Plasma metabolites over time in mice with experimental autoimmune myocarditis, with and without metformin (HILIC negative mode)

Male BALB/c mice were immunized twice, a week apart, with a peptide from cardiac alpha-myosin heavy chain in complete Freund's adjuvant, which induces autoimmune inflammation of the heart muscle. From the first immunization, mice were gavaged three times a week with metformin or with water. Separate groups were bled on day 10 (water only), day 14 or day 21. Metformin is a biguanide antidiabetic drug that inhibits mitochondrial respiratory complex I, activates AMP-activated protein kinase and has anti-inflammatory effects.

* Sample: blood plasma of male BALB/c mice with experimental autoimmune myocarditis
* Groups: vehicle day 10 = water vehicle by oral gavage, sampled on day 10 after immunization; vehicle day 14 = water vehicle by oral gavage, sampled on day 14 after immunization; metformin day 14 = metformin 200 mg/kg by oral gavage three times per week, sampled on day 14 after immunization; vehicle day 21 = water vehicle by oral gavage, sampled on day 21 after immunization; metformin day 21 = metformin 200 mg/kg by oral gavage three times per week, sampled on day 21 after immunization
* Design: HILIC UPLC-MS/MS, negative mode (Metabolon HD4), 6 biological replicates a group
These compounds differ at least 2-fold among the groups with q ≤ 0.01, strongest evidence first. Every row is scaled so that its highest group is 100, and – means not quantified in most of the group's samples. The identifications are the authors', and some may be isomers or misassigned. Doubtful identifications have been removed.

Sebacic acid: vehicle day 10 = 83, vehicle day 14 = 99, metformin day 14 = 100, vehicle day 21 = 13, metformin day 21 = 15; 2-Oxoglutaric acid: vehicle day 10 = 49, vehicle day 14 = 99, metformin day 14 = 23, vehicle day 21 = 100, metformin day 21 = 85; Glutaric acid: vehicle day 10 = 47, vehicle day 14 = 100, metformin day 14 = 20, vehicle day 21 = 42, metformin day 21 = 49; N-Glycolylneuraminic acid: vehicle day 10 = 100, vehicle day 14 = 49, metformin day 14 = 84, vehicle day 21 = 44, metformin day 21 = 30; Hydantoin-5-propionic acid: vehicle day 10 = 58, vehicle day 14 = 100, metformin day 14 = 36, vehicle day 21 = 91, metformin day 21 = 96; Hypotaurine: vehicle day 10 = 78, vehicle day 14 = 49, metformin day 14 = 37, vehicle day 21 = 100, metformin day 21 = 69; Methylsuccinic acid: vehicle day 10 = 100, vehicle day 14 = 74, metformin day 14 = 44, vehicle day 21 = 42, metformin day 21 = 42; 2-Isopropylmalic acid: vehicle day 10 = 80, vehicle day 14 = 100, metformin day 14 = 83, vehicle day 21 = 43, metformin day 21 = 38; Chiro-inositol: vehicle day 10 = 84, vehicle day 14 = 100, metformin day 14 = 40, vehicle day 21 = 44, metformin day 21 = 53.

Sebacic acid, a medium-chain dicarboxylic acid, was much lower in both day-21 groups than at the earlier time points. 2-Oxoglutaric acid and glutaric acid were lowest in the day-14 metformin group.